Anthocyanins, wine pigments and amino acids across eleven Italian single-cultivar red wines, positive-ion LC-MS

Young 2016 red wines were sampled from wineries in the home regions of eleven Italian grape cultivars: Aglianico, Cannonau, Corvina, Montepulciano, Nebbiolo, Nerello Mascalese, Primitivo, Raboso Piave, Sagrantino and Sangiovese, with Sangiovese from both Tuscany and Romagna, and Teroldego. All were fermented in stainless steel, sampled before malolactic fermentation without oak contact, and profiled in one untargeted LC-MS batch. Anthocyanins are grape pigments whose B-ring substitution pattern is genetically set by cultivar, while pigments such as ethyl-bridged adducts and pinotins form during winemaking.

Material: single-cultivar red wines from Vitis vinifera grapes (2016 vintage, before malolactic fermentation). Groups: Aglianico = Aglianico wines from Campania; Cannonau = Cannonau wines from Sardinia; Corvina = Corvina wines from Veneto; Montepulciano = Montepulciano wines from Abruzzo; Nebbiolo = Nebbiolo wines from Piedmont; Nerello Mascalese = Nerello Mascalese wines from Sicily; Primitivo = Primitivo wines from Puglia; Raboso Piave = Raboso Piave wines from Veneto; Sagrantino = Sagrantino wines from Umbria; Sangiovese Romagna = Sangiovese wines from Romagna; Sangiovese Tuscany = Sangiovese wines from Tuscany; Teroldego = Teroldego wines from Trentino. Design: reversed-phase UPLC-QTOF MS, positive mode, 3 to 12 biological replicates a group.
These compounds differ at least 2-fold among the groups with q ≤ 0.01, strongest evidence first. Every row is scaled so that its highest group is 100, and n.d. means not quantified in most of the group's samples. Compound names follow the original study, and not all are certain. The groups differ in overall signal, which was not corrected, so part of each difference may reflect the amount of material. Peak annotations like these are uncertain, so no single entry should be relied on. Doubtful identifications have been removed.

metabolite,Aglianico,Cannonau,Corvina,Montepulciano,Nebbiolo,Nerello Mascalese,Primitivo,Raboso Piave,Sagrantino,Sangiovese Romagna,Sangiovese Tuscany,Teroldego
Malvidin 3-(6-acetylglucoside),6,5,6,24,<1,<1,3,5,5,3,1,100
Delphinidin 3-(6''-acetylglucoside),<1,<1,<1,9,<1,<1,<1,2,1,<1,<1,100
Cyanidin 3-(6''-acetylglucoside),<1,<1,<1,13,2,<1,<1,29,1,<1,<1,100
Petunidin 3-(6''-acetylglucoside),1,<1,<1,19,<1,<1,<1,4,2,1,<1,100
Peonidin 3-(6''-acetylglucoside),3,3,5,19,4,<1,2,18,5,2,2,100
Petunidin 3-(6''-p-coumaroylglucoside),12,7,3,29,<1,1,6,13,46,2,5,100
Delphinidin 3-glucoside,19,6,4,30,2,23,3,23,50,25,26,100
Petunidin 3-glucoside,20,10,5,37,3,21,6,22,51,32,37,100
Cyanidin 3-glucoside,8,3,3,24,17,86,4,94,29,58,100,70
Delphinidin 3-(6-p-coumaroyl)glucoside,8,2,2,25,<1,1,2,11,51,<1,3,100
Catechin-ethyl-malvidin 3-(6''-p-coumaroylglucoside),100,26,11,19,7,1,22,6,54,3,2,21
Peonidin 3-(6''-p-coumarylglucoside),29,32,32,63,13,2,8,44,54,6,12,100
Malvidin 3-glucoside-4-vinylcatechol,9,100,6,24,<1,15,14,10,8,13,8,6
Cyanidin 3-O-(6-O-p-coumaroyl)glucoside,6,4,9,38,7,3,5,49,44,13,25,100
Malvidin 3-glucoside,45,53,21,54,10,24,15,23,50,31,37,100
Malvidin 3-glucoside-4-vinylphenol,4,100,31,51,12,17,12,48,18,37,30,42
Catechin-malvidin 3-glucoside,87,72,16,64,14,10,31,45,100,50,73,84
Arginine,18,60,39,40,14,50,100,23,41,13,30,6
Pyranomalvidin 3-glucoside,100,30,27,24,6,10,31,31,12,24,16,10
Phenylalanine,22,38,40,63,19,38,100,19,41,18,23,42
Tryptophan,33,52,23,38,24,19,53,9,100,23,26,43
Valine,24,61,48,81,24,39,100,19,75,27,34,51
Catechin-ethyl-malvidin 3-glucoside,100,26,8,13,15,5,22,21,55,28,6,15
Leucine,40,53,37,61,22,48,100,31,53,23,35,48
Isoleucine,48,74,60,99,28,53,100,26,82,27,37,72

Teroldego has the highest levels of nearly all acylated anthocyanins, especially the tri-substituted delphinidin, petunidin and malvidin forms. Primitivo peaks for several amino acids, including arginine, phenylalanine, valine and leucine. Aglianico leads for ethyl-bridged catechin–malvidin adducts and pyranomalvidin, and Cannonau for the vinylphenol and vinylcatechol adducts of malvidin 3-glucoside that arise from hydroxycinnamates. Each group combines different wineries, so spread within a cultivar is considerable.